Fecal metabolites in ethanol-fed mice given royal jelly versus ethanol alone (negative-mode LC-MS)

Male C57BL/6J mice were fed a 5% ethanol Lieber-DeCarli liquid diet for 15 days to model alcoholic fatty liver disease. One group also received royal jelly at 200 mg/kg/day. Royal jelly is the protein- and lipid-rich secretion that worker honeybees feed to larvae and queens. Feces were collected on day 15, before a final acute ethanol binge, and profiled by untargeted LC-MS.

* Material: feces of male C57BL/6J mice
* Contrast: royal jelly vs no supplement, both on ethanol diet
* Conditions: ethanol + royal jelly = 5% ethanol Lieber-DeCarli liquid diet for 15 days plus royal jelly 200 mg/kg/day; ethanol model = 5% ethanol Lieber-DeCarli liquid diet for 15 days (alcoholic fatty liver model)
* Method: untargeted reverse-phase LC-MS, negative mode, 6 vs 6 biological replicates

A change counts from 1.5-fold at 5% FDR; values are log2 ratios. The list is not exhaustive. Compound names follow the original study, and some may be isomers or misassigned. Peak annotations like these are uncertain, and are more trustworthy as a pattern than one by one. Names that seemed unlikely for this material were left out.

Of 65 compounds tested, 7 were higher and 1 lower in “ethanol + royal jelly” than in “ethanol model”.

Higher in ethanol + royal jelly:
name	log2 ratio	same direction in
Leu-Leu	+1.4	6/6
Ile-Val	+1.3	6/6
Val-Leu	+1.3	6/6
Ile-Ile	+1.1	6/6
Asn-Ile	+1.0	6/6
Gly-Val	+1.0	6/6
Leu-Val	+0.6	6/6

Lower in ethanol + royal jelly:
compound	log2 ratio	same direction in
N-Acetyltyrosine	-0.6	6/6

Most of the rows that rise are short dipeptides made of branched-chain amino acids, such as Leu-Leu, Ile-Val, Val-Leu and Ile-Ile. Royal jelly is rich in protein, so some of these fragments may come from digestion of the supplement itself rather than from a change in host or microbial metabolism.